Phe-Gln

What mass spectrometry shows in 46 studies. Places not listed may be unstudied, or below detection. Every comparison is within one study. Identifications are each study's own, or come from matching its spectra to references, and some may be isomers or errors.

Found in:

- feces (Homo sapiens) | 5 studies
- feces (Mus musculus) | 5 studies
- cecal contents (Mus musculus) | 3 studies
- intestinal contents (Larimichthys crocea) | 2 studies
- tumor-associated macrophages (Mus musculus) | 2 studies
- intestinal contents (Acrossocheilus fasciatus) | 1 study
- fruiting body (Auricularia heimuer) | 1 study
- feces (Bos taurus) | 1 study
- seed (Chenopodium album) | 1 study
- seed (Chenopodium formosanum) | 1 study
- seed (Chenopodium quinoa) | 1 study
- intestine (Ctenopharyngodon idella) | 1 study
- hindgut (Cyprinus carpio) | 1 study
- hindgut (Cyprinus carpio with Aeromonas hydrophila) | 1 study
- cultured cells (Escherichia coli) | 1 study
- subcutaneous adipose tissue (Gallus gallus domesticus) | 1 study
- cultured cells (Helicobacter pylori) | 1 study
- liver (Homo sapiens) | 1 study
- colorectal tumor (Homo sapiens) | 1 study
- saliva (Homo sapiens) | 1 study
- seminal plasma (Homo sapiens) | 1 study
- biliary organoids (Homo sapiens) | 1 study
- forewing (Lycorma delicatula) | 1 study
- hepatopancreas (Macrobrachium rosenbergii) | 1 study
- intestinal contents (Micropterus salmoides) | 1 study
- colon (Mus musculus) | 1 study
- gut contents (Mus musculus) | 1 study
- colon contents (Mus musculus) | 1 study
- root (Nicotiana tabacum) | 1 study
- gill (Penaeus vannamei) | 1 study
- mycelium (Penicillium italicum) | 1 study
- cultured cells (Proteus mirabilis) | 1 study
- blood serum (Rattus norvegicus) | 1 study
- intestine (Seriola dumerili) | 1 study
- intestinal contents (Siniperca chuatsi) | 1 study
- mycelium (Verticillium dahliae) | 1 study

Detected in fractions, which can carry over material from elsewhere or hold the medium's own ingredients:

- cell suspension culture, soluble fraction (Arabidopsis thaliana) | 1 study
- cultured cells, culture medium (Rhizopus microsporus) | 1 study
- synthetic bacterial community culture, culture medium (microbial community) | 1 study

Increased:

- DSS-induced colitis vs healthy [feces of mice]: 4.8-fold (n=9)
- high-fat diet vs control diet [feces of mice]: 2.3-fold (n=3)
- blue vs brown forewing form [forewings of adult Lycorma delicatula spotted lanternflies]: 1.8-fold (n=6)

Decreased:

- intestinal Muc2 knockout vs wild type, both with cerulein-induced acute pancreatitis [cecal contents of mice]: 2.9-fold (n=5)
- Hypsizygus marmoreus vs none, both on a high-fat diet [feces of mice]: 2.5-fold (n=5)